## Methylguanidine

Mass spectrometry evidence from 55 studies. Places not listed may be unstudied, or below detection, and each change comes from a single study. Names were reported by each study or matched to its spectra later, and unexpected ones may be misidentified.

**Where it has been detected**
- blood serum (Mus musculus)	9 studies
- blood plasma (Homo sapiens)	5 studies
- urine (Homo sapiens)	4 studies
- feces (Homo sapiens)	4 studies
- feces (Mus musculus)	4 studies
- blood serum (Homo sapiens)	3 studies
- gastrocnemius muscle (Mus musculus)	2 studies
- quadriceps muscle (Mus musculus)	2 studies
- brain (Mus musculus)	2 studies
- blood serum (Sus scrofa)	2 studies
- feces (Felis catus)	1 study
- cecal contents (Gallus gallus)	1 study
- HEK293 cells (Homo sapiens)	1 study
- colostrum (Homo sapiens)	1 study
- bronchial epithelial lining fluid (Homo sapiens)	1 study
- patient-derived xenograft tumor (Homo sapiens with Mus musculus)	1 study
- MCF-7 cells (Homo sapiens)	1 study
- glioblastoma xenograft (Homo sapiens with Mus musculus)	1 study
- Panc 10.05 cells (Homo sapiens)	1 study
- ISE6 cells (Ixodes scapularis)	1 study
- ISE6 cells (Ixodes scapularis with Anaplasma phagocytophilum)	1 study
- ISE6 cells (Ixodes scapularis with Borrelia burgdorferi)	1 study
- ISE6 cells (Ixodes scapularis with Rickettsia buchneri)	1 study
- blood plasma (Mus musculus)	1 study
- skeletal muscle (Mus musculus)	1 study
- visceral white adipose tissue (Mus musculus)	1 study
- placenta (Mus musculus)	1 study
- fetal serum (Mus musculus)	1 study
- cecal contents (Mus musculus)	1 study
- cerebral cortex (Mus musculus)	1 study
- embryonic fibroblasts (Mus musculus)	1 study
- striatum (Mus musculus)	1 study
- heart (Mus musculus)	1 study
- liver (Mus musculus)	1 study
- longissimus dorsi muscle (Oryctolagus cuniculus)	1 study
- cecal content (Rattus norvegicus)	1 study
- blood serum (Rattus norvegicus)	1 study
- kidney (Rattus norvegicus)	1 study
- urine (Rattus norvegicus)	1 study
- blood plasma (Rattus norvegicus)	1 study
- heart (Sus scrofa)	1 study

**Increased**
- transplant recipients at acute GvHD onset vs healthy sibling donors — EDTA blood plasma of adults — 2.2× (n=12)
- transplant recipients without GVHD (day 90) vs healthy sibling donors — human EDTA blood plasma from adults in HLA-identical sibling stem cell transplant pairs — 1.9× (n=30)
- transplant recipients at acute GVHD onset vs healthy sibling donors — human EDTA blood plasma from adults in HLA-identical sibling stem cell transplant pairs — 2.2× (n=26)
- Charles River (hyperparasitemia-susceptible) vs Jackson (resistant) vendor mice — blood serum of 7-week-old female C57BL/6 mice — 1.7× (n=6)
- ultra-processed diet vs unprocessed diet (2 weeks each, crossover) — urine (spot and 24-h) of adults in an inpatient feeding trial — 1.9× (n=20)
- chronic kidney disease vs healthy — human urine — 9.4× (n=9)

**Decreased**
- inflammatory bowel disease vs healthy — feces of pet cats — 3.3× (n=11)
- kidney transplant recipients vs dialysis patients — renal cyst fluid from nephrectomized kidneys of patients with autosomal dominant polycystic kidney disease — 16× (n=13)